Title: Metabolites in blood plasma of wild-type C57BL/6J mice (negative-mode LC-MS)

Blood was taken from 12-week-old wild-type C57BL/6J mice, which served as controls in a study of the gut–brain axis in a TDP-43 mouse model of amyotrophic lateral sclerosis (ALS). Small molecules were extracted with methanol and profiled by untargeted reversed-phase LC-MS in negative ion mode. This mode favours acidic compounds such as organic acids, fatty acids, sulfate and glucuronide conjugates and lysophospholipids.

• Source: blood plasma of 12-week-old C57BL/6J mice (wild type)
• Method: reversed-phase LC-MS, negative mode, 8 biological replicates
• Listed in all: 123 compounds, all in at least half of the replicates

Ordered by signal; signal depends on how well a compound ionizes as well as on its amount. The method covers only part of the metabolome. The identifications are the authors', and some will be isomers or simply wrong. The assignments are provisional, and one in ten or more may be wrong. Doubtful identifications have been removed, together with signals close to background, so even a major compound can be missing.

{"Rank": 1, "Metabolite": "LPC 16:0"}
{"Rank": 2, "Metabolite": "LPC 18:0"}
{"Rank": 3, "Metabolite": "Lactic acid"}
{"Rank": 4, "Metabolite": "LPC 18:2"}
{"Rank": 5, "Metabolite": "Docosahexaenoic acid"}
{"Rank": 6, "Metabolite": "LPC 22:6"}
{"Rank": 7, "Metabolite": "LPE 18:2"}
{"Rank": 8, "Metabolite": "LPE 22:6"}
{"Rank": 9, "Metabolite": "LPE 20:4"}
{"Rank": 10, "Metabolite": "LPC 20:4"}
{"Rank": 11, "Metabolite": "Indoxyl sulfate"}
{"Rank": 12, "Metabolite": "LPE 18:0"}
{"Rank": 13, "Metabolite": "LPC 18:1"}
{"Rank": 14, "Metabolite": "LPI 20:4"}
{"Rank": 15, "Metabolite": "Isocitric acid"}
{"Rank": 16, "Metabolite": "FA 22:5"}
{"Rank": 17, "Metabolite": "LPE 16:0"}
{"Rank": 18, "Metabolite": "12-HETE"}
{"Rank": 19, "Metabolite": "PC 16:0_22:6"}
{"Rank": 20, "Metabolite": "Tryptophan"}
{"Rank": 21, "Metabolite": "LPE 18:1"}
{"Rank": 22, "Metabolite": "4-Ethylphenyl sulfate"}
{"Rank": 23, "Metabolite": "Malic acid"}
{"Rank": 24, "Metabolite": "Cholic acid"}
{"Rank": 25, "Metabolite": "LPC 18:3"}
{"Rank": 26, "Metabolite": "Phenol sulfate"}
{"Rank": 27, "Metabolite": "9,10-EpOME"}
{"Rank": 28, "Metabolite": "3-Hydroxybutyric acid"}
{"Rank": 29, "Metabolite": "12,13-DiHOME"}
{"Rank": 30, "Metabolite": "LPC 16:1"}
{"Rank": 31, "Metabolite": "Gluconic acid"}
{"Rank": 32, "Metabolite": "LPC 20:0"}
{"Rank": 33, "Metabolite": "2-Hydroxybutyric acid"}
{"Rank": 34, "Metabolite": "LPC 20:5"}
{"Rank": 35, "Metabolite": "Hyocholic acid"}
{"Rank": 36, "Metabolite": "Hydroquinone sulfate"}
{"Rank": 37, "Metabolite": "Dihomo-gamma-linolenic acid"}
{"Rank": 38, "Metabolite": "7-Ketodeoxycholic acid"}
{"Rank": 39, "Metabolite": "Threonic acid"}
{"Rank": 40, "Metabolite": "p-Cresol sulfate"}
{"Rank": 41, "Metabolite": "3-Methyl-2-oxovaleric acid"}
{"Rank": 42, "Metabolite": "Hippuric acid"}
{"Rank": 43, "Metabolite": "Pyruvic acid"}
{"Rank": 44, "Metabolite": "Citric acid"}
{"Rank": 45, "Metabolite": "Phenylalanine"}
{"Rank": 46, "Metabolite": "Cinnamoylglycine"}
{"Rank": 47, "Metabolite": "LPC 20:1"}
{"Rank": 48, "Metabolite": "Daidzein 4'-sulfate"}
{"Rank": 49, "Metabolite": "Galactose"}
{"Rank": 50, "Metabolite": "Equol 4'-O-glucuronide"}
{"Rank": 51, "Metabolite": "FA 22:4"}
{"Rank": 52, "Metabolite": "LPC O-16:0"}
{"Rank": 53, "Metabolite": "Azelaic acid"}
{"Rank": 54, "Metabolite": "LPE 22:4"}
{"Rank": 55, "Metabolite": "Indolelactic acid"}
{"Rank": 56, "Metabolite": "Allantoin"}
{"Rank": 57, "Metabolite": "PC 16:1_18:2"}
{"Rank": 58, "Metabolite": "Pantothenic acid"}
{"Rank": 59, "Metabolite": "N-Acetylleucine"}
{"Rank": 60, "Metabolite": "2-Oxoglutaric acid"}
{"Rank": 61, "Metabolite": "9,10-DiHOME"}
{"Rank": 62, "Metabolite": "LPC O-18:1"}
{"Rank": 63, "Metabolite": "Glyceric acid"}
{"Rank": 64, "Metabolite": "Ala-Gly"}
{"Rank": 65, "Metabolite": "LPC 15:0"}
{"Rank": 66, "Metabolite": "LPC O-18:0"}
{"Rank": 67, "Metabolite": "PC 18:1_22:6"}
{"Rank": 68, "Metabolite": "Deoxyuridine"}
{"Rank": 69, "Metabolite": "4-Hydroxyphenyllactic acid"}
{"Rank": 70, "Metabolite": "LPC 20:2"}
{"Rank": 71, "Metabolite": "2-Hydroxy-3-methylpentanoic acid"}
{"Rank": 72, "Metabolite": "N-Acetylneuraminic acid"}
{"Rank": 73, "Metabolite": "N-Acetylphenylalanine"}
{"Rank": 74, "Metabolite": "Citrulline"}
{"Rank": 75, "Metabolite": "2-Methylbutyrylglycine"}
{"Rank": 76, "Metabolite": "2-Aminoadipic acid"}
{"Rank": 77, "Metabolite": "Uridine"}
{"Rank": 78, "Metabolite": "N-Acetylasparagine"}
{"Rank": 79, "Metabolite": "Dodecanedioic acid"}
{"Rank": 80, "Metabolite": "Suberic acid"}
{"Rank": 81, "Metabolite": "p-Cresol glucuronide"}
{"Rank": 82, "Metabolite": "3-Hydroxy-3-methylglutaric acid"}
{"Rank": 83, "Metabolite": "Glu-Ile"}
{"Rank": 84, "Metabolite": "Hexadecanedioic acid"}
{"Rank": 85, "Metabolite": "PE 38:6"}
{"Rank": 86, "Metabolite": "Indoxyl glucuronide"}
{"Rank": 87, "Metabolite": "LPE 16:1"}
{"Rank": 88, "Metabolite": "LPC P-16:0"}
{"Rank": 89, "Metabolite": "N-Acetylmethionine"}
{"Rank": 90, "Metabolite": "N-Acetyltyrosine"}
{"Rank": 91, "Metabolite": "Phosphate"}
{"Rank": 92, "Metabolite": "N-Acetylaspartic acid"}
{"Rank": 93, "Metabolite": "Phenyllactic acid"}
{"Rank": 94, "Metabolite": "Glu-Val"}
{"Rank": 95, "Metabolite": "Genistein"}
{"Rank": 96, "Metabolite": "7-Ketolithocholic acid"}
{"Rank": 97, "Metabolite": "Glutaric acid"}
{"Rank": 98, "Metabolite": "4-Pyridoxic acid"}
{"Rank": 99, "Metabolite": "Benzoic acid"}
{"Rank": 100, "Metabolite": "Acetylglycine"}
{"Rank": 101, "Metabolite": "LPC 22:4"}
{"Rank": 102, "Metabolite": "myo-Inositol"}
{"Rank": 103, "Metabolite": "N-Acetylglutamic acid"}
{"Rank": 104, "Metabolite": "Indoleacrylic acid"}
{"Rank": 105, "Metabolite": "Ala-Glu"}
{"Rank": 106, "Metabolite": "Malonic acid"}
{"Rank": 107, "Metabolite": "PE 36:4"}
{"Rank": 108, "Metabolite": "Acetoacetic acid"}
{"Rank": 109, "Metabolite": "Xanthurenic acid"}
{"Rank": 110, "Metabolite": "2-Hydroxyglutaric acid"}
{"Rank": 111, "Metabolite": "Homovanillic acid sulfate"}
{"Rank": 112, "Metabolite": "Ascorbic acid"}
{"Rank": 113, "Metabolite": "Phosphoethanolamine"}
{"Rank": 114, "Metabolite": "Aspartic acid"}
{"Rank": 115, "Metabolite": "Phenylpyruvic acid"}
{"Rank": 116, "Metabolite": "Inosine"}
{"Rank": 117, "Metabolite": "Methylsuccinic acid"}
{"Rank": 118, "Metabolite": "Ala-His"}
{"Rank": 119, "Metabolite": "Protocatechuic acid"}
{"Rank": 120, "Metabolite": "Glutathione"}
{"Rank": 121, "Metabolite": "PE 18:0_22:6"}
{"Rank": 122, "Metabolite": "Glu-Ala"}
{"Rank": 123, "Metabolite": "Xanthine"}

Lysophosphatidylcholines and lysophosphatidylethanolamines dominate the list, together with lactic acid and docosahexaenoic acid. Several gut-microbial co-metabolites appear, including indoxyl sulfate, 4-ethylphenyl sulfate, phenol sulfate and p-cresol sulfate. Conjugates of soy isoflavones such as daidzein sulfate and equol glucuronide most likely come from the chow.